## Pro-Arg

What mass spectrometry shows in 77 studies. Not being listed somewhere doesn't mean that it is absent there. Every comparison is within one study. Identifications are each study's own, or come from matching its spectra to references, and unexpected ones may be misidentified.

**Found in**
feces (Mus musculus)  14 studies
feces (Homo sapiens)  6 studies
cecal contents (Mus musculus)  5 studies
colon contents (Mus musculus)  4 studies
intestinal contents (Acrossocheilus fasciatus)  1 study
salivary gland (Aedes aegypti)  1 study
polyp (Aurelia coerulea)  1 study
polyp (Aurelia coerulea with Bacillus paramycoides)  1 study
leaf (Avena sativa)  1 study
antler tip mesenchyme (Cervus nippon)  1 study
cultured cells (Chlorella)  1 study
hindgut (Cyprinus carpio)  1 study
hindgut (Cyprinus carpio with Aeromonas hydrophila)  1 study
intestinal contents (Cyprinus carpio)  1 study
intestine (Danio rerio)  1 study
liver (Eleutheronema tetradactylum)  1 study
cecal contents (Gallus gallus)  1 study
cecum (Gallus gallus)  1 study
jejunal contents (Gallus gallus)  1 study
vagina (Homo sapiens)  1 study
HK-2 cells (Homo sapiens)  1 study
urine (Homo sapiens)  1 study
stomach (Homo sapiens)  1 study
colon (Homo sapiens)  1 study
saliva (Homo sapiens)  1 study
A549 cells (Homo sapiens)  1 study
A549 cells (Homo sapiens with Alphainfluenzavirus influenzae)  1 study
intestinal contents (Mus musculus)  1 study
MPC-5 cells (Mus musculus)  1 study
hepatocellular carcinoma (Mus musculus)  1 study
4T1 tumor (Mus musculus)  1 study
intestine (Mus musculus)  1 study
colonic contents (Mus musculus)  1 study
NIH-3T3 cells (Mus musculus)  1 study
bone marrow-derived macrophages (Mus musculus)  1 study
feces (Ovis aries)  1 study
longissimus dorsi muscle (Ovis aries)  1 study
gill (Penaeus vannamei)  1 study
cultured cells (Pseudomonas umsongensis)  1 study
feces (Rattus norvegicus)  1 study
colon (Rattus norvegicus)  1 study
feces (Rhinolophus ferrumequinum)  1 study
cultured cells (Salmonella enterica)  1 study
intestine (Seriola dumerili)  1 study
intestinal contents (Siniperca chuatsi)  1 study
cultured cells (Staphylococcus aureus)  1 study
cultured cells (Streptomyces clavuligerus)  1 study

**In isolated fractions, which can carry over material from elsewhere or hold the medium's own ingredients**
cultured cells, culture medium (Enterococcus faecium)  1 study
leaf, nanovesicles (Eruca vesicaria subsp. sativa)  1 study
cultured cells, culture medium (Lacticaseibacillus rhamnosus)  1 study
cultured cells, culture medium (Limosilactobacillus fermentum)  1 study
cultured cells, culture medium (Rhizopus microsporus)  1 study
cultured cells, culture medium (Saccharomyces cerevisiae)  1 study
cultured cells, culture medium (Saccharomyces cerevisiae with Weissella confusa)  1 study
cultured cells, culture medium (Sphingomonas montis)  1 study
cultured cells, culture medium (Streptomyces sp. HU2014)  1 study
cultured cells, culture medium (Weissella confusa)  1 study

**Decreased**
human A549 lung adenocarcinoma cells; influenza A H1N1 (WSN) infection vs mock: 3.3-fold (n=6)